**Human red blood cell metabolites over a 48-hour ex vivo time course**

Red blood cells were purified from the blood of healthy volunteers, cleared of remaining white cells, and kept in Krebs-Henseleit buffer with 11 mM glucose at 37 °C in constant darkness. Samples were taken every 3 hours for two days and profiled by HILIC LC-MS. Mature red cells have no nucleus or mitochondria, so they cannot make new proteins and rely on glycolysis for ATP and on the pentose phosphate pathway for NADPH to counter oxidative stress. The study asked whether their metabolism shows daily rhythms without any transcriptional clock.

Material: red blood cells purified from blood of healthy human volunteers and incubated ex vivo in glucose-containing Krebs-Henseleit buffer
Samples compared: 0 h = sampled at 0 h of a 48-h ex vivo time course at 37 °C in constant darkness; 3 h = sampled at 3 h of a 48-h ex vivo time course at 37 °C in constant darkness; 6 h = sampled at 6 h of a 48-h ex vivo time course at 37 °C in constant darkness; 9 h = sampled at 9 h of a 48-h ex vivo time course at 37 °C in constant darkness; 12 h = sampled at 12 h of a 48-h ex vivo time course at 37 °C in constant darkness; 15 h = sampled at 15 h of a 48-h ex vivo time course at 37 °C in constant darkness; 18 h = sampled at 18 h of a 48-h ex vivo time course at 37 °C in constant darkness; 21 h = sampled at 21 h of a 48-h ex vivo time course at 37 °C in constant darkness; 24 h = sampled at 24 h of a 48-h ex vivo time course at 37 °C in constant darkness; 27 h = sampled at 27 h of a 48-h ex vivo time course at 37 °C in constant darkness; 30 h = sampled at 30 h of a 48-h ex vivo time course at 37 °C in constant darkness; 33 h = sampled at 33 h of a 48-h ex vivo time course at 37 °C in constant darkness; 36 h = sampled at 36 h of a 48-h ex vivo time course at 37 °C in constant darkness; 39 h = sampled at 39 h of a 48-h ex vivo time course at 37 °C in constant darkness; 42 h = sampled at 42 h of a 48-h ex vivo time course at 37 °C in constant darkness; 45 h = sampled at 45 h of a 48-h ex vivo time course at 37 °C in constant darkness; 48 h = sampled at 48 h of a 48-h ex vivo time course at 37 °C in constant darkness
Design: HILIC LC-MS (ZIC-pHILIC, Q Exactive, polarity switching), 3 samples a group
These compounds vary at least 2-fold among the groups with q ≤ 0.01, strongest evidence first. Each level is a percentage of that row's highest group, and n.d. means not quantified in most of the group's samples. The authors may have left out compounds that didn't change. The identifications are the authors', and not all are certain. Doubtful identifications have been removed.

| compound | 0 h | 3 h | 6 h | 9 h | 12 h | 15 h | 18 h | 21 h | 24 h | 27 h | 30 h | 33 h | 36 h | 39 h | 42 h | 45 h | 48 h |
| --- | --- | --- | --- | --- | --- | --- | --- | --- | --- | --- | --- | --- | --- | --- | --- | --- | --- |
| ADP | 100 | 92 | 86 | 76 | 64 | 52 | 51 | 45 | 38 | 38 | 33 | 32 | 28 | 25 | 22 | 21 | 19 |
| 2-Phosphoglyceric acid | 100 | 64 | 55 | 46 | 37 | 38 | 40 | 26 | 32 | 26 | 27 | 32 | 19 | 21 | 16 | 13 | 11 |
| Fructose 1,6-bisphosphate | 100 | 75 | 69 | 65 | 60 | 50 | 50 | 43 | 40 | 35 | 37 | 37 | 30 | 31 | 23 | 22 | 13 |
| ATP | 100 | 75 | 78 | 55 | 51 | 47 | 52 | 40 | 39 | 37 | 33 | 31 | 28 | 31 | 24 | 20 | 16 |
| Glutathione disulfide | 100 | 95 | 83 | 84 | 73 | 62 | 68 | 61 | 64 | 57 | 58 | 57 | 52 | 48 | 42 | 40 | 37 |
| Uridine | 41 | 46 | 53 | 59 | 61 | 66 | 71 | 65 | 70 | 68 | 70 | 73 | 81 | 87 | 94 | 100 | 100 |

ATP, ADP, fructose 1,6-bisphosphate, 2-phosphoglyceric acid and oxidized glutathione all fall overall, with some fluctuation, from the first sample to the last, while uridine rises over the same period. The dominant pattern is a progressive trend across two days in buffer with no fresh supply of nutrients beyond glucose, which is consistent with ex vivo ageing of the cells. Any daily oscillation would be small next to this trend at this resolution.